TG 16:1_36:5

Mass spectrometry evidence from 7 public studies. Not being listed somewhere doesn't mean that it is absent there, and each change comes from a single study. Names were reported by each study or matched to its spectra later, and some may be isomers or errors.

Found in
  786-O xenograft tumor (Homo sapiens with Mus musculus) [1 study]
  blood serum (Homo sapiens) [1 study]
  blood plasma (Homo sapiens) [1 study]
  breast cancer cell lines (Homo sapiens) [1 study]
  EO771 cells (Mus musculus) [1 study]
  blubber (Tursiops truncatus) [1 study]

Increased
  mouse EO771 breast cancer cells; palmitoleic acid (5 µM, 2 days) vs DMSO: 56× (n=3)

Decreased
  upper jaw bone around the first molar extraction site of 10-week-old mice; lymphatic endothelial cell ablation (Lyve1-DTA) vs Lyve1-tdTomato control, both after tooth extraction: 2.8× (n=6)